## Polar anionic metabolites in plasma of mice with experimental autoimmune myocarditis, day 10 (HILIC negative mode)

Male BALB/c mice were immunized on days 0 and 7 with a cardiac myosin heavy chain peptide in complete Freund's adjuvant, which induces autoimmune inflammation of the heart muscle (experimental autoimmune myocarditis). The mice received water by oral gavage as a vehicle control, and plasma was collected on day 10. Small polar acids and sugars were profiled by hydrophilic interaction chromatography with negative-mode mass spectrometry.

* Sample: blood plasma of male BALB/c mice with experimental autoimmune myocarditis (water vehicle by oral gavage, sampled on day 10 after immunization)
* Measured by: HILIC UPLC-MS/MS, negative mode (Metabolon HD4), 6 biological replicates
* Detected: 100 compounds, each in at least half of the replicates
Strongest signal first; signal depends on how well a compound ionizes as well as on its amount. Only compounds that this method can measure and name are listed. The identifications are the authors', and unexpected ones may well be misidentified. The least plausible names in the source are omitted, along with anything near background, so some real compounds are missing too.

| rank | compound |
| --- | --- |
| 1 | Glucose |
| 2 | Threonic acid |
| 3 | Lactic acid |
| 4 | Succinic acid |
| 5 | Gulonic acid (tentative) |
| 6 | Erythronic acid (tentative) |
| 7 | Allantoin |
| 8 | 2-Oxoglutaric acid |
| 9 | 2-Hydroxyglutaric acid |
| 10 | myo-Inositol |
| 11 | Galactonic acid |
| 12 | Ascorbic acid 3-sulfate (tentative) |
| 13 | 3-Hydroxy-3-methylglutaric acid |
| 14 | Fructose |
| 15 | Mannose |
| 16 | Orotic acid |
| 17 | 3-Hydroxybutyric acid |
| 18 | Glyceric acid |
| 19 | Mannonic acid (tentative) |
| 20 | Gluconic acid |
| 21 | Chiro-inositol |
| 22 | 2,3-Dihydroxybutyric acid |
| 23 | Ethylmalonic acid |
| 24 | Glucuronic acid |
| 25 | 2-Hydroxybutyric acid or 2-Hydroxyisobutyric acid |
| 26 | 3-Hydroxyisobutyric acid |
| 27 | N-Acetylmethionine |
| 28 | Cystine |
| 29 | N-Acetylserine |
| 30 | Methylsuccinic acid |
| 31 | Malonic acid |
| 32 | Mannitol or Sorbitol |
| 33 | Fumaric acid |
| 34 | 2-O-Methylascorbic acid |
| 35 | N-Acetylglutamine |
| 36 | Methylmalonic acid |
| 37 | Itaconic acid |
| 38 | 3-Methyl-2-oxobutanoic acid |
| 39 | Acetylglycine |
| 40 | 2-Oxoglutaramic acid (tentative) |
| 41 | N-Acetylalanine |
| 42 | N-Acetylaspartic acid |
| 43 | Cholesterol sulfate |
| 44 | Sebacic acid |
| 45 | Uracil |
| 46 | 2-Isopropylmalic acid |
| 47 | Glutaric acid |
| 48 | 3-Hydroxyadipic acid |
| 49 | N-Acetylglutamic acid |
| 50 | N-Glycolylneuraminic acid |
| 51 | 3,4-Dihydroxybutyric acid |
| 52 | Arabitol or Xylitol |
| 53 | Sucrose |
| 54 | N-Acetylasparagine |
| 55 | N6-Acetyllysine |
| 56 | Thymine |
| 57 | Orotidine |
| 58 | Pimelic acid |
| 59 | 2-Hydroxyadipic acid |
| 60 | Adipic acid |
| 61 | Glycerophosphoethanolamine |
| 62 | Allantoic acid |
| 63 | 2-Keto-3-deoxygluconic acid |
| 64 | Glycolic acid |
| 65 | Glycerophosphoglycerol |
| 66 | Salicylic acid |
| 67 | Quinic acid |
| 68 | N2,N6-Diacetyllysine |
| 69 | 3-Ureidoisobutyric acid |
| 70 | 2-Aminoadipic acid |
| 71 | Sedoheptulose |
| 72 | Tricarballylic acid |
| 73 | Dihydroorotic acid |
| 74 | N-Formylanthranilic acid |
| 75 | S1P |
| 76 | PG 18:0_18:1 |
| 77 | 2-Oxoadipic acid |
| 78 | 2-Hydroxy-4-(methylthio)butanoic acid |
| 79 | N2-Acetyllysine |
| 80 | Ribitol |
| 81 | 2,3-Dihydroxyisovaleric acid |
| 82 | Succinoyltaurine |
| 83 | Hypotaurine |
| 84 | Indoxyl glucuronide |
| 85 | Phosphocreatine |
| 86 | 2-Hydroxyphenylacetic acid |
| 87 | Erythritol |
| 88 | 3-Hydroxysuberic acid |
| 89 | N-Acetylneuraminic acid |
| 90 | Xylose |
| 91 | Decadienedioic acid (tentative) |
| 92 | Methionine sulfone |
| 93 | 3-Methylglutaconic acid |
| 94 | Arabinose |
| 95 | Hydantoin-5-propionic acid |
| 96 | Ribose 1-phosphate |
| 97 | Phenyl glucuronide |
| 98 | Mevalonic acid |
| 99 | S-Methylcysteine |
| 100 | Ascorbic acid 2-sulfate |

Glucose, lactate and several sugar acids such as threonate and gulonate lead the list, with TCA-cycle intermediates like succinate and 2-oxoglutarate close behind. Itaconate, an immunometabolite produced by activated macrophages, is detected at low intensity. Some compounds, including sucrose, quinate and plant-derived acids, most likely come from the chow.